**Metabolites detected in bronchoalveolar lavage fluid from children with Mycoplasma pneumoniae pneumonia (positive ion mode)**

Children with Mycoplasma pneumoniae pneumonia, alone or with adenovirus or influenza A virus co-infection, underwent bronchoscopy under sedation, and the lavage fluid washed from their airways was kept for metabolomics. Methanol extracts of the fluid were analysed by untargeted reverse-phase liquid chromatography–mass spectrometry in positive ion mode. The fluid reflects the airway and alveolar lining, diluted by lavage saline, with contributions from cells, secretions and leaked plasma.

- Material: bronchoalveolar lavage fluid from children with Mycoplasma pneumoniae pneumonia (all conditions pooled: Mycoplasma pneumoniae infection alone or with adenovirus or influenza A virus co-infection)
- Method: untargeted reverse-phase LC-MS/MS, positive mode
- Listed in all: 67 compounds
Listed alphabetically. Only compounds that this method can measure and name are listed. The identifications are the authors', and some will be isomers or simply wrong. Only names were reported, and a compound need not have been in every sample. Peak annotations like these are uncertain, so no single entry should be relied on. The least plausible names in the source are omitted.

- 3-Aminoisobutyric acid
- 3-Methylxanthine
- 5'-Methylthioadenosine
- Ala-Phe
- CAR 3:0
- CAR 5:0
- Cer 18:0;O2/16:0
- Cer 18:1;O2/16:0
- Citric acid
- Creatine
- Creatinine
- Glutamic acid
- Guanine
- Histamine
- Histidine
- Indolelactic acid
- Inosine
- Kynurenic acid
- Kynurenine
- LPC 14:0
- LPC 16:0
- LPC 16:1
- LPC 17:0
- LPC 18:1
- LPC 18:2
- LPC O-18:0
- LPC P-18:0
- LPE 16:0
- LPE 18:1
- LPE 18:2
- LPE 20:4
- Methionine
- Methionine sulfoxide
- MG 16:0
- N2,N2-Dimethylguanosine
- N6-Acetyllysine
- Nicotinamide
- Ornithine
- Palmitoylethanolamide
- Pantothenic acid
- PC 14:0_18:1
- PC 16:0_20:4
- PC 16:0_20:5
- PC 16:1_18:2
- PC 18:1_18:2
- PC 18:1_20:3
- PC 18:1_20:4
- PC 18:1_22:5
- PC O-16:0_18:2
- PC P-18:0_22:6
- Phe-Pro
- Phe-Val
- Phenylacetylglutamine
- Phosphate
- Proline
- Pyroglutamic acid
- SM 18:1;O2/16:0
- SM 18:1;O2/18:0
- Spermidine
- Sphinganine
- Stearoyl ethanolamide
- Taurine
- Tyrosine
- Uracil
- Uric acid
- Urocanic acid
- Valine

Phospholipids make up much of the list: phosphatidylcholines, lysophosphatidylcholines and lysophosphatidylethanolamines, and sphingomyelins, which fits a fluid rich in surfactant and membrane material. Amino acids and their derivatives, including kynurenine and kynurenic acid, short-chain acylcarnitines and nucleosides such as inosine, are also reported. Lavage fluid can carry blood and inflammatory cells, so some compounds may come from those sources and not from the lining fluid itself.